High-fat diet versus chow: serum metabolites in wild-type mice

Adult male wild-type C57BL/6J mice were fed standard chow or a high-fat diet for several weeks. Serum was collected after a 24-hour fast and 3-hour refeed and analysed by untargeted LC-MS/MS.

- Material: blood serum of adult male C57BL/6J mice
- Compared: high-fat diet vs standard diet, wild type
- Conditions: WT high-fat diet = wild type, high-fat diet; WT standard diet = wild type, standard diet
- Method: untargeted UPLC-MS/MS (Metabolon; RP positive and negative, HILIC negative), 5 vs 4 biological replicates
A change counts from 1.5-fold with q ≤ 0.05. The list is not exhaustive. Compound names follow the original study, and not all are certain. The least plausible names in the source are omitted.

Of 691 compounds tested, 80 were higher and 38 lower in “WT high-fat diet” than in “WT standard diet”.

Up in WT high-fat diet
- 4-Ethylphenyl sulfate  120×
- Lauric acid  110×
- Capric acid  29×
- Dodecanedioic acid  25×
- PC 14:0_16:0  15×
- CAR 12:0  14×
- PC 14:0_20:4  12×
- Cer 32:1;O2  7.1×
- Catechol sulfate  6.7×
- Caprylic acid  6.6×
- Hexanoylglycine  6.5×
- SM 32:2;O2  6.3×
- FA 12:1  5.9×
- SM 31:1;O2  5.6×
- Myristic acid  5.6×
- MG 14:0  5.5×
- 3-Hydroxyhexanoic acid  5.4×
- 3-Hydroxyoctanoic acid  5×
- 3-Hydroxydodecanoic acid  4.5×
- 3-Hydroxybutyric acid  4.5×
- 3-Hydroxymyristic acid  4.2×
- Tetradecanedioic acid  3.9×
- Sebacic acid  3.9×
- Cer 18:0;O2/16:0  3.9×
- CAR 14:0  3.8×
- CAR 10:0  3.7×
- 2-Hydroxydecanoic acid  3.7×
- SM 18:1;O2/14:0 or SM 16:1;O2/16:0  3.6×
- Cer 18:0;O3/16:0  3.4×
- Butyrylglycine  3×
- Taurocholic acid  2.7×
- Quinolinic acid  2.6×
- DG 18:0_18:2  2.5×
- PE 16:0_16:0  2.4×
- Aconitic acid  2.4×
- DG 16:0_18:1  2.4×
- PC 18:0_18:1  2.2×
- Octadecanedioic acid  2.1×
- PC 16:0_16:1  2.1×
- FA 14:1  2.1×
- Cer 18:1;O2/22:1  2.1×
- CAR 6:0;DC  2.1×
- CAR 16:0;OH  2×
- PE 18:0_20:4  2×
- PE 18:0_18:1  2×
- DG 16:0_20:4  2×
- Taurochenodeoxycholic acid  1.9×
- 1-Methylnicotinamide  1.9×
- gamma-Glu-Trp  1.9×
- Cer 18:1;O2/16:0  1.9×
- SM 39:2;O2  1.9×
- PE 18:0_18:2  1.9×
- N5-Acetylornithine  1.9×
- N6-Formyllysine  1.8×
- N1-Methyl-4-pyridone-3-carboxamide  1.8×
- Cer 38:1;O2  1.8×
- Citric acid  1.8×
- p-Cresol glucuronide  1.8×
- CAR 6:0;OH  1.7×
- 3-Hydroxydecanoic acid  1.6×
- 3-Hydroxy-3-methylglutaric acid  1.6×
- N1-Methyl-2-pyridone-5-carboxamide  1.6×
- Dimethylglycine  1.6×
- Hexadecanedioic acid  1.6×
- Hydantoin-5-propionic acid  1.6×
- gamma-Glu-Leu  1.6×
- Acetylglycine  1.6×
- Gulonic acid  1.6×

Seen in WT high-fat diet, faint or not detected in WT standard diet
- Daidzein sulfate  5/5 replicates
- 4-Ethylphenol glucuronide  5/5 replicates
- Genistein sulfate  5/5 replicates
- Daidzein  5/5 replicates
- 3-Hydroxysebacic acid  5/5 replicates
- SM 18:0;O2/14:0  5/5 replicates
- Equol sulfate  5/5 replicates
- Daidzein 7-O-glucuronide  5/5 replicates
- Capryloylglycine  4/5 replicates
- Genistein glucuronide  5/5 replicates
- Genistein  5/5 replicates
- Glycitein sulfate  5/5 replicates

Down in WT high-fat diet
- Indole-3-propionic acid  11×
- N-Acetylasparagine  7.2×
- Trimethylamine N-oxide  6.9×
- Caffeic acid sulfate  5.3×
- Sucrose  5.2×
- Ergothioneine  4.3×
- N-Acetylglucosamine or N-Acetylgalactosamine  4.2×
- DG 18:2_18:3  4×
- Chenodeoxycholic acid  3.7×
- MG 18:2  3.5×
- DG 18:2_18:2  3.4×
- CAR 20:2  3×
- CAR 18:3  3×
- FA 16:2  2.9×
- 4-Vinylphenol sulfate  2.9×
- N-Acetylarginine  2.7×
- N-Acetylproline  2.6×
- 3-Hydroxystearic acid  2.4×
- CAR 18:2  2.4×
- Pyruvic acid  2.3×
- Campesterol  2.3×
- LPG 16:0  2.3×
- Fructoselysine  2.2×
- SM 18:2;O2/24:2  2.1×
- 1,5-Anhydroglucitol  2×
- N-Acetyltryptophan  2×
- CAR 20:3  2×
- DG 18:2_20:4  1.9×
- LPG 18:2  1.9×
- PC P-16:0/20:4  1.8×
- Alanine  1.8×
- PE P-18:0/18:2  1.6×
- PC 16:1_18:3  1.6×
- Threonine  1.6×
- PC P-16:0/18:1  1.6×
- PE 18:1_22:6  1.6×
- Mannitol or Sorbitol  1.6×
- Serine  1.5×

Large rises in lauric, capric and myristic acid, their dicarboxylic and 3-hydroxy forms, medium-chain acylcarnitines and 3-hydroxybutyrate point to abundant medium-chain fat in the diet and more fatty acid oxidation. Soy isoflavones and their microbial products, such as equol sulfate, were detected only in high-fat-fed mice. Indole-3-propionic acid, ergothioneine, campesterol and caffeic acid sulfate fell, so a large part of this contrast reflects diet composition and gut microbial metabolism.